# Hexose disaccharide

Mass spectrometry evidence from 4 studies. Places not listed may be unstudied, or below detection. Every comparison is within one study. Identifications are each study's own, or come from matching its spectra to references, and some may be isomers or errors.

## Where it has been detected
- root (Cucurbita pepo)	1 study
- blood plasma (Homo sapiens)	1 study
- feces (Homo sapiens)	1 study
- liver (Mus musculus)	1 study

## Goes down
- intermittent fasting vs control [liver tissue of mice with MAFLD-associated hepatocellular carcinoma]: 8.7-fold (n=5)